Title: Protein-bound ceramides in newborn mouse epidermis: Fatp4 mutant versus heterozygous control

FATP4 is an acyl-CoA synthetase needed to build ultralong-chain fatty acids into skin barrier lipids, and homozygous Fatp4 mutant (wrfr) mice die neonatally from barrier failure. Omega-hydroxyceramides covalently bound to the cornified envelope form the corneocyte lipid envelope. Here these bound ceramides were released by alkaline methanolysis from the epidermis of mutant and heterozygous newborn pups and compared.

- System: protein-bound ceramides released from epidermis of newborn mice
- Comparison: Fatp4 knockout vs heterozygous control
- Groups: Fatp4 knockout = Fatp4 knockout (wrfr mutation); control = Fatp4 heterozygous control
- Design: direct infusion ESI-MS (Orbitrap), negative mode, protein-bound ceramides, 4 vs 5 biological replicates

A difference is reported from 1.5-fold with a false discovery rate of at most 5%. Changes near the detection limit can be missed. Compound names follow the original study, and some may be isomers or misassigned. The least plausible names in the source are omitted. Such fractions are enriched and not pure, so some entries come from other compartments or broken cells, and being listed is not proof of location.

Of 15 compounds tested, 3 were higher and 6 lower in “Fatp4 knockout” than in “control”.

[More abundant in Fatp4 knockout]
Cer 18:1;O2/32:2;O: 3.9x, 4/4 agree; Cer 18:1;O2/34:2;O: 2.2x, 4/4 agree; Cer 18:1;O2/30:1;O: 1.5x, 4/4 agree.

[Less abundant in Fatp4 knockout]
Cer 18:1;O2/32:0;O: 150x, 3/3 agree; Cer 17:1;O2/32:0;O: 43x, 3/3 agree; Cer 18:1;O2/30:0;O: 18x, 4/4 agree; Cer 17:1;O2/30:0;O: 17x, 3/3 agree; Cer 17:1;O2/36:1;O: 2.5x, 4/4 agree; Cer 18:1;O2/36:1;O: 1.6x, 4/4 agree.

Saturated omega-hydroxyceramides with 30- and 32-carbon acyl chains, on either d18:1 or d17:1 sphingoid bases, are strongly reduced in the mutant, and the monounsaturated 36:1 species fall modestly. The diunsaturated 32:2 and 34:2 species and the monounsaturated 30:1 species rise. The very large fold values reflect saturated species falling close to the detection floor in the mutant, so they should be read as near-loss rather than as precise ratios.